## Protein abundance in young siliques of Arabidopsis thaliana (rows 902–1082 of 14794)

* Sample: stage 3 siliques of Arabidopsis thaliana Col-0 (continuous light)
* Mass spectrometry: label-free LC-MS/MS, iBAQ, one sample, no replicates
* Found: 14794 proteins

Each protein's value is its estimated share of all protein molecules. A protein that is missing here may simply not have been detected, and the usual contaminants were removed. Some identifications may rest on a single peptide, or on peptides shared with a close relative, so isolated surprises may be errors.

Symbol	Protein	Amount (%)
CYP18-2	Peptidyl-prolyl cis-trans isomerase CYP18-2	0.023
TIG	Trigger factor-like protein TIG, Chloroplastic	0.023
FKBP15-2	Peptidyl-prolyl cis-trans isomerase FKBP15-2	0.023
PME3	Pectinesterase/pectinesterase inhibitor 3	0.023
At2g25970	K Homology domain-containing protein	0.023
RICE1	Protein RISC-INTERACTING CLEARING 3'-5' EXORIBONUCLEASE 1	0.023
RBP45A	Polyadenylate-binding protein RBP45A	0.023
RD21B	Probable cysteine protease RD21B	0.023
SMD3B	Small nuclear ribonucleoprotein SmD3b	0.023
MFP2	Peroxisomal fatty acid beta-oxidation multifunctional protein MFP2	0.023
At4g29680	Alkaline-phosphatase-like family protein	0.023
PDH-E1 BETA	Pyruvate dehydrogenase E1 component subunit beta-2, chloroplastic	0.023
At5g11770	NADH dehydrogenase [ubiquinone] iron-sulfur protein 7, mitochondrial	0.023
RPL24B	Large ribosomal subunit protein eL24y	0.023
APXS	L-ascorbate peroxidase S, chloroplastic/mitochondrial	0.023
AT1G17100		0.023
SMT1	Cycloartenol-C-24-methyltransferase	0.023
At2g03510	Expressed protein	0.023
At5g10160	3-hydroxyacyl-[acyl-carrier-protein] dehydratase	0.023
PPC1	Phosphoenolpyruvate carboxylase 1	0.023
At4g38220	N-acyl-aliphatic-L-amino acid amidohydrolase	0.023
TFCA	Tubulin-folding cofactor A	0.023
ALDH7B4	Aldehyde dehydrogenase family 7 member B4	0.023
AT4G14420		0.023
CLPP5	ATP-dependent Clp protease proteolytic subunit 5, chloroplastic	0.023
atpE	ATP synthase epsilon chain, chloroplastic	0.023
NAD7	NADH dehydrogenase [ubiquinone] iron-sulfur protein 2	0.023
RAD52-2	DNA repair RAD52-like protein 2, chloroplastic	0.023
CSP2	Cold shock protein 2	0.023
GSTF8	Glutathione S-transferase F8, chloroplastic	0.023
RPN5A	26S proteasome non-ATPase regulatory subunit 12 homolog A	0.023
At5g06060	Tropinone reductase homolog At5g06060	0.023
SDH6	Succinate dehydrogenase subunit 6, mitochondrial	0.023
RPL10AB	Large ribosomal subunit protein uL1y	0.022
PAB8	Polyadenylate-binding protein 8	0.022
IBI1	Aspartate--tRNA ligase 2, cytoplasmic	0.022
PFD2	Prefoldin subunit 2	0.022
SEC13B	Protein transport protein SEC13 homolog B	0.022
RAD23D	Ubiquitin receptor RAD23d	0.022
TMN3	Transmembrane 9 superfamily member 3	0.022
At1g53070	Lectin-like protein At1g53070	0.022
EMB3003	Dihydrolipoyllysine-residue acetyltransferase component 5 of pyruvate dehydrogenase complex, chloroplastic	0.022
THI2.1	Thionin-2.1	0.022
PSBT	Photosystem II 5 kDa protein, chloroplastic	0.022
COX5B-1	Cytochrome c oxidase subunit 5b-1, mitochondrial	0.022
ALDH12A1	Delta-1-pyrroline-5-carboxylate dehydrogenase 12A1, mitochondrial	0.022
ALDH6B2	Methylmalonate-semialdehyde dehydrogenase [acylating], mitochondrial	0.022
RH38	DEAD-box ATP-dependent RNA helicase 38	0.022
FD3	Ferredoxin-3, chloroplastic	0.022
ALDH2B4	Aldehyde dehydrogenase family 2 member B4, mitochondrial	0.022
PGIP2	Polygalacturonase inhibitor 2	0.022
At3g13930	Dihydrolipoyllysine-residue acetyltransferase component 2 of pyruvate dehydrogenase complex, mitochondrial	0.022
IMPA2	Importin subunit alpha-2	0.022
BOU	Mitochondrial carnitine/acylcarnitine carrier-like protein	0.022
CYOP	Probable cytosolic oligopeptidase A	0.022
RTNLB4	Reticulon-like protein B4	0.022
At3g62790	NADH dehydrogenase [ubiquinone] iron-sulfur protein 5-B	0.022
At1g76160	Pectinesterase, putative	0.022
petB	Cytochrome b6	0.022
UGP2	UTP--glucose-1-phosphate uridylyltransferase 2	0.022
TSN2	Ribonuclease TUDOR 2	0.022
LKHA4	Leucine aminopeptidase	0.022
At5g44320	Eukaryotic translation initiation factor 3 subunit D	0.022
PMDH2	Malate dehydrogenase 2, peroxisomal	0.022
FUM1	Fumarate hydratase 1, mitochondrial	0.022
ALS	Acetolactate synthase, chloroplastic	0.022
ALATS	Alanine--tRNA ligase	0.022
HIR1	Hypersensitive-induced response protein 1	0.022
IAR4	Pyruvate dehydrogenase E1 component subunit alpha-2, mitochondrial	0.022
PRS4	Ribose-phosphate pyrophosphokinase 4	0.022
COX2	Cytochrome c oxidase subunit 2	0.022
MUR1	GDP-mannose 4,6 dehydratase 2	0.022
CAT1	Catalase-1	0.022
CYP96A15	Alkane hydroxylase MAH1	0.022
GSTU20	Glutathione S-transferase U20	0.022
ACX1	Peroxisomal acyl-coenzyme A oxidase 1	0.022
PRP19B	Pre-mRNA-processing factor 19 homolog 2	0.022
FBA6	Fructose-bisphosphate aldolase 6, cytosolic	0.022
At1g01170	(thale cress) hypothetical protein	0.022
rps15	Small ribosomal subunit protein uS15c	0.022
HIR2	Hypersensitive-induced response protein 2	0.022
TIF3H1	Eukaryotic translation initiation factor 3 subunit H	0.021
SHM3	Serine hydroxymethyltransferase 3, chloroplastic	0.021
HS1	Stress-response A/B barrel domain-containing protein HS1	0.021
DHS1	Phospho-2-dehydro-3-deoxyheptonate aldolase 1, chloroplastic	0.021
accD	Acetyl-coenzyme A carboxylase carboxyl transferase subunit beta, chloroplastic	0.021
RPS12A	Small ribosomal subunit protein eS12z	0.021
NDPK2	Nucleoside diphosphate kinase II, chloroplastic	0.021
At1g14450	NADH dehydrogenase [ubiquinone] 1 beta subcomplex subunit 3-B	0.021
LIR1	Light-regulated protein 1, chloroplastic	0.021
UBC2	Ubiquitin-conjugating enzyme E2 2	0.021
At1g33590	Leucine-rich repeat (LRR) family protein	0.021
At1g33040	Nascent polypeptide-associated complex subunit alpha-like protein 5	0.021
At1g14810	Semialdehyde dehydrogenase family protein	0.021
At3g55410	2-oxoglutarate dehydrogenase, E1 subunit-like protein	0.021
RRF	Ribosome-recycling factor, chloroplastic	0.021
CBF5	H/ACA ribonucleoprotein complex subunit 4	0.021
At4g32260	ATPase b'-subunit	0.021
CHLM	Magnesium protoporphyrin IX methyltransferase, chloroplastic	0.021
At5g20060	Alpha/beta-Hydrolases superfamily protein	0.021
At5g24490	30S ribosomal protein	0.021
PHS1	Alpha-glucan phosphorylase 1	0.021
ENODL13	Early nodulin-like protein 13	0.021
At3g08740	Elongation factor P (EF-P) family protein	0.021
At1g18070	T10F20.8 protein	0.021
rps5	Small ribosomal subunit protein uS5c	0.021
PIN1	Peptidyl-prolyl cis-trans isomerase Pin1	0.021
ARP4	Actin-related protein 4	0.021
MAGO	Protein mago nashi homolog	0.021
MSI4	WD-40 repeat-containing protein MSI4	0.021
LTP10	Non-specific lipid-transfer protein 10	0.021
ERD10	Dehydrin ERD10	0.021
EMB1144	Chorismate synthase, chloroplastic	0.021
NSP5	Thiohydroximate-O-sulfate sulfur/sulfate-lyase (nitrile-forming) NSP5	0.021
ACLA-3	ATP-citrate synthase alpha chain protein 3	0.021
At1g29880	Glycine--tRNA ligase, mitochondrial 1	0.021
CAP1	Cyclase-associated protein 1	0.021
AT1G51400		0.021
PDCB1	PLASMODESMATA CALLOSE-BINDING PROTEIN 1	0.021
CYT1	Mannose-1-phosphate guanylyltransferase 1	0.021
RPL35D	Large ribosomal subunit protein uL29w	0.02
SKU5	Monocopper oxidase-like protein SKU5	0.02
ESM1	GDSL esterase/lipase ESM1	0.02
GAL1	Galactokinase	0.02
At1g66430	Probable fructokinase-6, chloroplastic	0.02
At5g47190	Large ribosomal subunit protein bL19cy	0.02
GASA7	Gibberellin-regulated protein 7	0.02
RPS26C	Small ribosomal subunit protein eS26x	0.02
RPP3A	Large ribosomal subunit protein P3z	0.02
GLU1	Ferredoxin-dependent glutamate synthase 1, chloroplastic/mitochondrial	0.02
GPAT4	Glycerol-3-phosphate 2-O-acyltransferase 4	0.02
LHCB2.2	Chlorophyll a-b binding protein 2.2, chloroplastic	0.02
At4g09670	Uncharacterized oxidoreductase At4g09670	0.02
SYT1	Synaptotagmin-1	0.02
At5g67490	Succinate dehydrogenase assembly factor 4, mitochondrial	0.02
PSL5	Probable glucan 1,3-alpha-glucosidase	0.02
OEP163	Outer envelope pore protein 16-3, chloroplastic/mitochondrial	0.02
CARB	Carbamoyl phosphate synthase arginine-specific large chain, chloroplastic	0.02
UREG	Urease accessory protein G	0.02
NFYC9	Nuclear transcription factor Y subunit C-9	0.02
ACA8	Calcium-transporting ATPase 8, plasma membrane-type	0.02
BGLU44	Beta-glucosidase 44	0.02
At1g77710	Ubiquitin-fold modifier 1	0.02
AT5G13420		0.02
HDT1	Histone deacetylase HDT1	0.02
At2g34040	Apoptosis inhibitory protein 5 (API5)	0.02
At5g66590	(thale cress) hypothetical protein	0.02
HMGA	HMG-Y-related protein A	0.02
At1g30630	Coatomer subunit epsilon-1	0.02
OST1B	Dolichyl-diphosphooligosaccharide--protein glycosyltransferase subunit 1B	0.02
RH11	DEAD-box ATP-dependent RNA helicase 11	0.02
PGD3	6-phosphogluconate dehydrogenase, decarboxylating 3, chloroplastic	0.02
UGT89C1	Flavonol 7-O-rhamnosyltransferase	0.02
SPH5	S-protein homolog 5	0.02
At5g26710	Glutamate--tRNA ligase, cytoplasmic	0.02
SCPL49	Serine carboxypeptidase-like 49	0.02
At3g12800	Peroxisomal 2,4-dienoyl-CoA reductase [(3E)-enoyl-CoA-producing]	0.02
TL29	Thylakoid lumenal 29 kDa protein, chloroplastic	0.019
BFRUCT4	Acid beta-fructofuranosidase 4, vacuolar	0.019
MSI1	Histone-binding protein MSI1	0.019
CLH1	Chlorophyllase-1	0.019
At1g75680	Endoglucanase 10	0.019
ABCF1	ABC transporter F family member 1	0.019
HEMB1	Delta-aminolevulinic acid dehydratase 1, chloroplastic	0.019
CPK3	Calcium-dependent protein kinase 3	0.019
At1g56190	Phosphoglycerate kinase 2, chloroplastic	0.019
HON4		0.019
GAPCP1	Glyceraldehyde-3-phosphate dehydrogenase GAPCP1, chloroplastic	0.019
PHOS34	Universal stress protein PHOS34	0.019
CYS1	Cysteine proteinase inhibitor 1	0.019
At3g11400	Eukaryotic translation initiation factor 3 subunit like protein	0.019
RPL14A	Large ribosomal subunit protein eL14z	0.019
GLP4	Germin-like protein subfamily 2 member 1	0.019
PURA	Adenylosuccinate synthetase, chloroplastic	0.019
At1g65150	T23K8.6	0.019
AT3G07480		0.019
OTC	Ornithine transcarbamylase, chloroplastic	0.019
RPN7	26S proteasome non-ATPase regulatory subunit 6 homolog	0.019
PUMP1	Mitochondrial uncoupling protein 1	0.019
At5g55070	Dihydrolipoyllysine-residue succinyltransferase component of 2-oxoglutarate dehydrogenase complex 1, mitochondrial	0.019
RPS6A	Small ribosomal subunit protein eS6z	0.019